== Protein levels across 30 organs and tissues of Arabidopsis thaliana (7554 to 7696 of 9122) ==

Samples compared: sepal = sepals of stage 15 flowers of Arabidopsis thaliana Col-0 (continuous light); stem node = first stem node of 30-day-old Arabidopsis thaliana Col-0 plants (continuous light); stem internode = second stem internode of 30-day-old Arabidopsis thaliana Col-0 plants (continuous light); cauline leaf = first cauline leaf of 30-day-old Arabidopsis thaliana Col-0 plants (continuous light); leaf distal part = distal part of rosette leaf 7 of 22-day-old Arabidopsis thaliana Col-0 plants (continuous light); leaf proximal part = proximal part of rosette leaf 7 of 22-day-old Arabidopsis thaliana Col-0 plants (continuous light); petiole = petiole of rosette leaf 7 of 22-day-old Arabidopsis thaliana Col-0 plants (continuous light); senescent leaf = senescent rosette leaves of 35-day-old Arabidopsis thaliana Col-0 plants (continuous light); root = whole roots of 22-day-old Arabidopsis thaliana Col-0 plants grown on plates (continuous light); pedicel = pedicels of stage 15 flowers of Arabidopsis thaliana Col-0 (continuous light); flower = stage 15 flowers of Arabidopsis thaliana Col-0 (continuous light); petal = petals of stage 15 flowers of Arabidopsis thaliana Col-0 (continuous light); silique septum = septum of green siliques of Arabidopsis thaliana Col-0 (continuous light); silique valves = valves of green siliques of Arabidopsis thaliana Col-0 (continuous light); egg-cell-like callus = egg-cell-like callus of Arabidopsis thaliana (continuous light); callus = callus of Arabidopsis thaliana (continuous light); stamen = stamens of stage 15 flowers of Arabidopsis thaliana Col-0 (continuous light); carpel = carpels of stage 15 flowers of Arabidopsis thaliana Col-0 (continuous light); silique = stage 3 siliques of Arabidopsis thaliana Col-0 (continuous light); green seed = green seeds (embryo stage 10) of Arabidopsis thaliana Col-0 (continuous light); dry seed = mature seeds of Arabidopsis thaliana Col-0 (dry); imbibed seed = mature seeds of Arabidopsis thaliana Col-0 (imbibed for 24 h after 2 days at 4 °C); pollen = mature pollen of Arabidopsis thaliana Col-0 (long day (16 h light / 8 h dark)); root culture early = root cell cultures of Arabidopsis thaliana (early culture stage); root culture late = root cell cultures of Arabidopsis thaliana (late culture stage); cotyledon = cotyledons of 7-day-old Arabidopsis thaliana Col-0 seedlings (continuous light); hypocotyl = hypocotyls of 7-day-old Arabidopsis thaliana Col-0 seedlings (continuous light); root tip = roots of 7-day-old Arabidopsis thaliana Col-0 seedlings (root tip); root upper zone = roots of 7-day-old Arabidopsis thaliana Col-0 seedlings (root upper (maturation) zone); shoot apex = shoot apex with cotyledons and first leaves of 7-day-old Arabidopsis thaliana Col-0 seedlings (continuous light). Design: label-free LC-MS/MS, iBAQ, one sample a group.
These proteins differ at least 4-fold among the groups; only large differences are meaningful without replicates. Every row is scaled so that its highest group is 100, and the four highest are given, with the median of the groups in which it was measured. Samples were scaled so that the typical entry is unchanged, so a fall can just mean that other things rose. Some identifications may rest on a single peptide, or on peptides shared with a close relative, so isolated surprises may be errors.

• GINT1 Glucosamine inositolphosphorylceramide transferase 1	pollen (100), dry seed (81), imbibed seed (35), hypocotyl (33), median of 24 (1)
• KINB1 SNF1-related protein kinase regulatory subunit beta-1	leaf proximal part (100), stem internode (50), silique septum (47), senescent leaf (46), median of 30 (22)
• At2g32640 Uncharacterized protein At2g32640	leaf proximal part (100), leaf distal part (86), cotyledon (73), cauline leaf (66), median of 28 (8)
• At3g19870 AP-5 complex subunit beta-like protein	cotyledon (100), senescent leaf (35), silique valves (34), pollen (25), median of 30 (16)
• RICE2 Protein RISC-INTERACTING CLEARING 3'-5' EXORIBONUCLEASE 2	egg-cell-like callus (100), callus (81), root culture late (66), root (65), median of 30 (28)
• BSK3 Serine/threonine-protein kinase BSK3	root tip (100), hypocotyl (74), root upper zone (70), leaf proximal part (70), median of 29 (36)
• SIM Cyclin-dependent protein kinase inhibitor SIM	imbibed seed (100), pedicel (2), root tip (1), root culture late (1), median of 9 (<1)
• PER4 Peroxidase 4	root upper zone (100), senescent leaf (68), root tip (43), root (40), median of 26 (2)
• 4CLL2 4-coumarate--CoA ligase-like 2	pollen (100), green seed (67), stamen (38), imbibed seed (24), median of 29 (9)
• ATA7 Protein ARABIDOPSIS THALIANA ANTHER 7	pollen (100), stamen (18), sepal (3), petal (2), median of 8 (2)
• At3g17350 non-specific serine/threonine protein kinase	callus (100), silique valves (81), stem node (75), stem internode (69), median of 29 (27)
• CYCT1-4 Cyclin-T1-4	pollen (100), egg-cell-like callus (20), cotyledon (20), leaf distal part (14), median of 30 (7)
• At1g15060 Alpha/beta hydrolase family protein	pollen (100), senescent leaf (89), imbibed seed (65), cauline leaf (64), median of 30 (27)
• MAP65-7 65-kDa microtubule-associated protein 7	senescent leaf (100), carpel (41), cauline leaf (30), stem internode (24), median of 29 (11)
• At3g45740 Hydrolase family protein / HAD-superfamily protein	pollen (100), egg-cell-like callus (71), green seed (57), silique valves (54), median of 30 (30)
• At1g12830 F13K23.8 protein	root culture late (100), root culture early (64), egg-cell-like callus (56), carpel (49), median of 28 (15)
• At2g44830 non-specific serine/threonine protein kinase	pollen (100), stamen (27), silique (12), petal (11), median of 27 (4)
• RABA5B Ras-related protein RABA5b	dry seed (100), petiole (91), imbibed seed (72), stem node (62), median of 30 (46)
• SYP31 Syntaxin-31	pollen (100), stamen (14), root upper zone (10), green seed (8), median of 28 (2)
• At5g64816 Uncharacterized protein At5g64816	silique valves (100), egg-cell-like callus (88), cotyledon (85), stem node (83), median of 27 (58)
• AtMYB47	imbibed seed (100), green seed (4), pedicel (1), silique valves (<1), median of 7 (<1)
• BI-1 Bax inhibitor 1	dry seed (100), callus (38), root (33), root upper zone (33), median of 30 (8)
• AMC5 Metacaspase-5	green seed (100), root upper zone (13), root tip (11), stem node (6), median of 18 (1)
• At3g17155 Defensin-like protein 46	green seed (100), silique septum (58), dry seed (47), silique valves (5), median of 5 (47)
• PAM16L2 Mitochondrial import inner membrane translocase subunit PAM16 like 2	root culture early (100), root culture late (33), root upper zone (27), callus (27), median of 29 (7)
• CYP86A8 Cytochrome P450 86A8	silique (100), cotyledon (60), shoot apex (56), carpel (52), median of 29 (14)
• At4g27850 Glycine-rich protein family	leaf proximal part (100), leaf distal part (24), shoot apex (17), hypocotyl (17), median of 25 (2)
• At5g06120 ARM repeat superfamily protein	egg-cell-like callus (100), imbibed seed (72), dry seed (66), root culture late (61), median of 30 (28)
• At3g57580 F-box protein At3g57580	pollen (100), cauline leaf (50), silique septum (30), stem node (14), median of 22 (3)
• CDKC-2 Cyclin-dependent kinase C-2	root culture late (100), callus (98), egg-cell-like callus (95), root culture early (92), median of 30 (47)
• WEB1 Protein WEAK CHLOROPLAST MOVEMENT UNDER BLUE LIGHT 1	pollen (100), stamen (85), senescent leaf (80), cauline leaf (77), median of 30 (38)
• PSY1 Phytoene synthase 1, chloroplastic	cotyledon (100), shoot apex (61), leaf distal part (60), leaf proximal part (48), median of 29 (10)
• At3g20200 RING-type E3 ubiquitin transferase	pollen (100), stamen (19), petal (3), flower (2), median of 14 (<1)
• At3g01930 Major facilitator superfamily protein	root (100), senescent leaf (98), silique valves (80), stem node (76), median of 29 (23)
• B3GALT14 Probable beta-1,3-galactosyltransferase 14	pollen (100), stem internode (64), stem node (64), stamen (47), median of 30 (15)
• TYRDC Tyrosine decarboxylase 2	pollen (100), carpel (43), flower (20), silique (19), median of 26 (<1)
• At5g51130 Probable RNA methyltransferase At5g51130	root culture early (100), dry seed (70), egg-cell-like callus (55), root culture late (44), median of 30 (5)
• At4g27380 AT4g27380/M4I22_190	root culture early (100), root culture late (36), root tip (31), silique (16), median of 22 (6)
• VPS45 Vacuolar protein sorting-associated protein 45 homolog	pollen (100), leaf proximal part (64), dry seed (59), silique septum (57), median of 30 (38)
• At1g22970 Cyclin-D1-binding protein	egg-cell-like callus (100), root culture early (79), callus (44), shoot apex (39), median of 30 (19)
• At1g67920 Uncharacterized protein	dry seed (100), pollen (80), silique septum (44), imbibed seed (18), median of 14 (1)
• At4g30490 AFG1-like ATPase family protein	senescent leaf (100), silique valves (73), stem node (56), stem internode (53), median of 30 (13)
• NUP85 Nuclear pore complex protein NUP85	egg-cell-like callus (100), root culture early (93), callus (87), root culture late (79), median of 30 (31)
• CLC-B Chloride channel protein CLC-b	root upper zone (100), root (86), root tip (84), hypocotyl (62), median of 30 (10)
• At3g07450 Bifunctional inhibitor/plant lipid transfer protein/seed storage helical domain-containing protein	pollen (100), stamen (8), egg-cell-like callus (1), shoot apex (1), median of 6 (1)
• GK3 Guanylate kinase 3, chloroplastic	egg-cell-like callus (100), cotyledon (29), callus (28), root culture early (28), median of 30 (15)
• ABCB1 ABC transporter B family member 1	stem node (100), pedicel (99), stem internode (95), silique (74), median of 30 (29)
• At5g11070 Uncharacterized protein At5g11070	pollen (100), pedicel (13), stem internode (6), leaf distal part (6), median of 13 (4)
• At3g55020 Ypt/Rab-GAP domain of gyp1p superfamily protein	root culture early (100), root tip (57), root culture late (55), dry seed (46), median of 30 (31)
• SCC3 Sister-chromatid cohesion protein 3	imbibed seed (100), root culture late (96), carpel (58), callus (53), median of 30 (21)
• CCR4-4 Carbon catabolite repressor protein 4 homolog 4	cotyledon (100), leaf distal part (95), cauline leaf (90), petiole (76), median of 30 (23)
• CBP60B Calmodulin-binding protein 60 B	senescent leaf (100), callus (94), egg-cell-like callus (66), root culture late (54), median of 30 (40)
• MIK2 MDIS1-interacting receptor like kinase 2	cauline leaf (100), leaf proximal part (96), leaf distal part (80), senescent leaf (70), median of 30 (26)
• FTSH9 ATP-dependent zinc metalloprotease FTSH 9, chloroplastic	leaf proximal part (100), cotyledon (90), leaf distal part (86), shoot apex (66), median of 30 (22)
• At1g64385 At1g64385	root culture early (100), root culture late (68), silique (24), carpel (22), median of 30 (12)
• AT3G01740	root culture early (100), callus (83), carpel (68), root tip (57), median of 28 (22)
• GAE4 UDP-glucuronate 4-epimerase 4	pollen (100), stamen (24), cotyledon (18), petal (16), median of 23 (1)
• At1g15790 F7H2.13 protein	egg-cell-like callus (100), silique septum (85), stem node (58), stem internode (49), median of 28 (11)
• RH22 DEAD-box ATP-dependent RNA helicase 22	shoot apex (100), cotyledon (93), leaf distal part (79), root culture early (66), median of 30 (20)
• COAE Dephospho-CoA kinase	pollen (100), root culture early (65), cauline leaf (51), silique valves (50), median of 30 (35)
• PRP38 Pre-mRNA-splicing factor 38	egg-cell-like callus (100), root culture early (97), carpel (83), root culture late (79), median of 30 (22)
• TRM10	root culture early (100), egg-cell-like callus (94), root culture late (50), callus (37), median of 30 (9)
• NOC4 Protein NUCLEOLAR COMPLEX ASSOCIATED 4	root culture early (100), root culture late (69), root tip (46), egg-cell-like callus (43), median of 29 (5)
• NHX6 Sodium/hydrogen exchanger 6	silique septum (100), silique valves (73), cauline leaf (61), stem internode (40), median of 30 (3)
• At3g17380 TRAF-like family protein	pedicel (100), stem node (93), silique septum (80), stem internode (58), median of 28 (11)
• At3g59830 non-specific serine/threonine protein kinase	pollen (100), root (20), stamen (19), callus (16), median of 27 (2)
• CYP82G1 Dimethylnonatriene synthase	stamen (100), imbibed seed (72), egg-cell-like callus (70), flower (24), median of 18 (9)
• DPBF4 ABSCISIC ACID-INSENSITIVE 5-like protein 3	green seed (100), dry seed (37), silique septum (32), leaf distal part (32), median of 20 (2)
• At4g16510 YbaK/aminoacyl-tRNA synthetase-associated domain-containing protein	root culture early (100), dry seed (95), pollen (69), petiole (61), median of 30 (31)
• BCDH BETA1 2-oxoisovalerate dehydrogenase subunit beta 1, mitochondrial	silique septum (100), petal (100), green seed (86), silique valves (72), median of 29 (35)
• SWEET5 Bidirectional sugar transporter SWEET5	pollen (100), green seed (20), stamen (15), imbibed seed (3), median of 11 (<1)
• At1g12650 rRNA biogenesis protein RRP36	root culture early (100), root tip (59), root culture late (56), callus (37), median of 30 (10)
• FIGL1 ATPase family AAA domain-containing protein FIGL1	pollen (100), imbibed seed (60), leaf proximal part (59), root culture early (57), median of 30 (19)
• CHX6b Cation/H(+) antiporter 6B	cotyledon (100), leaf distal part (65), pollen (22), cauline leaf (19), median of 23 (1)
• PER68 Peroxidase 68	carpel (100), silique (41), flower (28), silique septum (18), median of 21 (<1)
• RFS4 Probable galactinol--sucrose galactosyltransferase 4	green seed (100), imbibed seed (97), silique (56), dry seed (52), median of 30 (2)
• MPT2 Mitochondrial phosphate carrier protein 2, mitochondrial	senescent leaf (100), silique valves (64), silique septum (23), cauline leaf (19), median of 25 (1)
• At5g64830 Programmed cell death protein 2 C-terminal domain-containing protein	imbibed seed (100), root culture early (32), egg-cell-like callus (27), silique (22), median of 30 (13)
• DOF3.4 Dof zinc finger protein DOF3.4	stem node (100), callus (31), egg-cell-like callus (14), root culture late (11), median of 12 (7)
• IMK2 Probably inactive leucine-rich repeat receptor-like protein kinase IMK2	dry seed (100), callus (99), root culture early (83), imbibed seed (82), median of 30 (35)
• TPS6 Alpha,alpha-trehalose-phosphate synthase [UDP-forming] 6	imbibed seed (100), dry seed (71), callus (47), egg-cell-like callus (42), median of 30 (24)
• REIL1 Cytoplasmic 60S subunit biogenesis factor REI1 homolog 1	pollen (100), stem internode (79), root culture early (70), stem node (69), median of 30 (35)
• At1g02370 Pentatricopeptide repeat-containing protein At1g02370, mitochondrial	egg-cell-like callus (100), callus (79), root culture early (43), carpel (39), median of 30 (16)
• PME21 Probable pectinesterase/pectinesterase inhibitor 21	pollen (100), cotyledon (40), leaf distal part (38), shoot apex (27), median of 26 (11)
• SDN3 Small RNA degrading nuclease 3	root culture early (100), callus (65), root tip (57), root culture late (56), median of 30 (10)
• At3g01920 Threonylcarbamoyl-AMP synthase	cauline leaf (100), cotyledon (68), leaf proximal part (42), silique valves (41), median of 29 (8)
• FH13 Formin-like protein 13	pollen (100), imbibed seed (18), stamen (13), dry seed (8), median of 30 (2)
• At1g16000 GAG1At protein	leaf proximal part (100), pollen (82), pedicel (66), leaf distal part (65), median of 27 (15)
• SHR Protein SHORT-ROOT	imbibed seed (100), callus (17), root culture early (17), root culture late (10), median of 21 (3)
• RIC5 CRIB domain-containing protein RIC5	pollen (100), stamen (5), flower (3), petal (1), median of 6 (1)
• At4g00755 F-box protein At4g00755	imbibed seed (100), callus (64), root culture late (53), carpel (52), median of 30 (9)
• At3g07565 Myb-like domain-containing protein	imbibed seed (100), silique valves (99), flower (79), dry seed (75), median of 30 (15)
• TOM1 Tobamovirus multiplication protein 1	senescent leaf (100), root tip (72), pollen (52), root (44), median of 27 (29)
• ALN Allantoinase	green seed (100), silique valves (98), sepal (92), petal (70), median of 30 (14)
• At3g07000 Zinc finger PHD-type domain-containing protein	green seed (100), imbibed seed (45), root tip (<1), root upper zone (<1), median of 16 (<1)
• At2g23890 Uncharacterized protein At2g23890	pollen (100), egg-cell-like callus (46), callus (23), root culture early (23), median of 29 (10)
• At1g21370 (thale cress) hypothetical protein	pollen (100), green seed (64), root upper zone (43), stamen (40), median of 30 (17)
• TOL3 TOM1-like protein 3	silique septum (100), green seed (98), silique valves (95), root upper zone (95), median of 30 (65)
• WNK4 Probable serine/threonine-protein kinase WNK4	egg-cell-like callus (100), senescent leaf (55), cotyledon (40), root (32), median of 28 (4)
• AHL7 AT-hook motif nuclear-localized protein 7	callus (100), carpel (31), root culture early (29), silique septum (23), median of 24 (5)
• AT3G49990	imbibed seed (100), root culture early (94), root (64), root tip (63), median of 30 (24)
• NIP1-2 Aquaporin NIP1-2	root culture late (100), callus (64), green seed (64), petal (59), median of 28 (22)
• AT1G65190	cauline leaf (100), petiole (98), leaf distal part (78), cotyledon (39), median of 25 (2)
• At5g06430 Uncharacterized protein At5g06430	leaf distal part (100), petiole (39), egg-cell-like callus (24), pedicel (15), median of 30 (5)
• At3g25440 Uncharacterized CRM domain-containing protein At3g25440, chloroplastic	sepal (100), pedicel (45), stem internode (19), cotyledon (9), median of 24 (2)
• PHIP1 Phragmoplastin interacting protein 1	root culture early (100), egg-cell-like callus (48), callus (35), root culture late (33), median of 30 (6)
• At1g19600 At1g19600	root culture early (100), root (58), hypocotyl (55), root upper zone (38), median of 28 (3)
• CDS5 Phosphatidate cytidylyltransferase 5, chloroplastic	egg-cell-like callus (100), cauline leaf (92), callus (85), silique valves (67), median of 30 (34)
• At2g43630 Nucleusenvelope protein	shoot apex (100), cotyledon (86), silique valves (83), pedicel (75), median of 30 (32)
• At2g21640 Marker for oxidative stress response protein	root culture early (100), egg-cell-like callus (46), callus (44), root culture late (30), median of 26 (6)
• JOX3 Jasmonate-induced oxygenase 3	senescent leaf (100), imbibed seed (78), pedicel (52), stamen (30), median of 25 (4)
• S-ACP-DES6 Stearoyl-[acyl-carrier-protein] 9-desaturase 6, chloroplastic	callus (100), root culture late (81), green seed (40), root culture early (39), median of 25 (2)
• ndhD NAD(P)H-quinone oxidoreductase chain 4, chloroplastic	cotyledon (100), leaf proximal part (76), leaf distal part (60), cauline leaf (51), median of 19 (13)
• TAF6B Transcription initiation factor TFIID subunit 6b	imbibed seed (100), callus (35), egg-cell-like callus (25), root culture early (20), median of 30 (7)
• At2g37870 Bifunctional inhibitor/plant lipid transfer protein/seed storage helical domain-containing protein	silique septum (100), pedicel (59), silique (4), carpel (4), median of 5 (4)
• MES18 Methylesterase 18	silique valves (100), stamen (84), sepal (58), cotyledon (42), median of 22 (17)
• RH10 DEAD-box ATP-dependent RNA helicase 10	root culture early (100), root culture late (48), root tip (46), root upper zone (34), median of 30 (8)
• At2g24690 B3 domain-containing protein REM-like 1	cauline leaf (100), shoot apex (33), leaf distal part (21), cotyledon (20), median of 29 (8)
• MYB5 Transcription repressor MYB5	senescent leaf (100), silique valves (81), cauline leaf (73), sepal (43), median of 21 (4)
• At2g18400 Putative ribosomal protein L6	root culture early (100), root tip (69), root upper zone (58), shoot apex (52), median of 28 (22)
• RAP74 Transcription initiation factor IIF subunit alpha	root culture late (100), callus (74), egg-cell-like callus (58), root culture early (57), median of 30 (31)
• MOB1A MOB kinase activator-like 1A	pollen (100), root culture early (50), cauline leaf (46), stamen (46), median of 30 (25)
• At3g62010 Metal ion-binding protein	pollen (100), silique septum (100), cotyledon (82), leaf distal part (78), median of 30 (60)
• MIF2 Mini zinc finger protein 2	carpel (100), stamen (95), petal (93), silique (66), median of 11 (46)
• TERC Thylakoid membrane protein TERC, chloroplastic	cauline leaf (100), cotyledon (66), shoot apex (41), leaf distal part (38), median of 30 (7)
• At5g17010 D-xylose-proton symporter-like 2	senescent leaf (100), silique valves (92), petal (90), pedicel (82), median of 30 (36)
• At3g04930 Probable transcription factor At3g04930	petal (100), egg-cell-like callus (93), senescent leaf (88), carpel (65), median of 30 (33)
• ACLA-2 ATP-citrate synthase alpha chain protein 2	petal (100), green seed (95), root tip (76), carpel (71), median of 29 (27)
• XPD General transcription and DNA repair factor IIH helicase subunit XPD	pollen (100), root culture late (34), callus (23), egg-cell-like callus (19), median of 30 (9)
• CRK10 Cysteine-rich receptor-like protein kinase 10	leaf proximal part (100), leaf distal part (92), cauline leaf (82), petiole (56), median of 30 (11)
• At1g08220 AT1G08220-like protein	root culture early (100), root tip (82), pollen (74), callus (71), median of 30 (23)
• NIFU3 NifU-like protein 3, chloroplastic	cotyledon (100), leaf proximal part (63), shoot apex (62), pedicel (50), median of 28 (13)
• NHL2 NDR1/HIN1-like protein 2	dry seed (100), root culture early (99), root culture late (69), pollen (40), median of 30 (18)
• FTSH7 ATP-dependent zinc metalloprotease FTSH 7, chloroplastic	shoot apex (100), sepal (9), senescent leaf (9), root upper zone (8), median of 30 (6)
• At1g22100 Inositol-pentakisphosphate 2-kinase	pollen (100), stamen (12), petal (2), root tip (1), median of 16 (<1)
• AT4G16200	cauline leaf (100), cotyledon (96), stem node (92), root (82), median of 28 (29)
• At5g48350 exoribonuclease II	pollen (100), silique (52), silique valves (46), dry seed (44), median of 21 (10)
• EMB2001 GTP-binding protein At2g22870	leaf proximal part (100), cotyledon (70), shoot apex (55), leaf distal part (45), median of 30 (11)
• SCL5 Scarecrow-like protein 5	dry seed (100), imbibed seed (90), callus (67), stem internode (62), median of 30 (40)
• At2g47060 Probable receptor-like protein kinase At2g47060	hypocotyl (100), cauline leaf (94), root (80), petiole (61), median of 30 (27)
• RH17 DEAD-box ATP-dependent RNA helicase 17	root culture early (100), root culture late (40), root tip (34), callus (29), median of 30 (3)
• At5g16940 Carbon-sulfur lyase	pollen (100), leaf distal part (88), cotyledon (84), senescent leaf (81), median of 30 (41)
• AHA8 ATPase 8, plasma membrane-type	pollen (100), stamen (19), cauline leaf (9), carpel (9), median of 24 (1)